# Metabolites identified in serum of male C57BL/6J mice after inguinal fat removal or sham surgery

Blood serum was collected from adult male C57BL/6J mice that had their inguinal subcutaneous white fat surgically removed and from sham-operated controls, and both groups are considered together here. The serum was extracted with cold methanol and profiled by untargeted reverse-phase liquid chromatography with high-resolution mass spectrometry in positive ion mode. Compounds were named by matching accurate mass and fragment spectra against public spectral and metabolite databases.

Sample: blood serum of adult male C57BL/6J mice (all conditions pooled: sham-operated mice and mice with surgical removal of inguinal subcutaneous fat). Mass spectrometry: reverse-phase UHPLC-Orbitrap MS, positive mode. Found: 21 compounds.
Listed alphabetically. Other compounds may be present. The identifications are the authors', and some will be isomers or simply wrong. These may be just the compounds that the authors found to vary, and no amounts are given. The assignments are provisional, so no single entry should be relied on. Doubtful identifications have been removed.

* 1-Methylguanine
* 7-Ketodeoxycholic acid
* Biotin
* CAR 10:0
* CAR 18:2
* CAR 3:0
* CAR 6:0
* CAR 8:0
* gamma-Glu-Leu
* Indole-3-acetic acid
* Indoleacrylic acid
* Leu-Leu
* LPC 20:3
* N-Acetylleucine
* N-Acetyltryptophan
* N-Acetylvaline
* Nicotinamide
* Pantothenic acid
* Pipecolic acid
* Uracil
* Valine

Several short- and long-chain acylcarnitines appear, which carry fatty acids into mitochondria for oxidation, along with B vitamins and related compounds such as biotin, pantothenic acid and nicotinamide. Indole-3-acetic acid and indoleacrylic acid are tryptophan derivatives that gut bacteria largely produce, and 7-ketodeoxycholic acid is a bile acid. Untargeted database matches are putative identifications, and the list gives no amounts.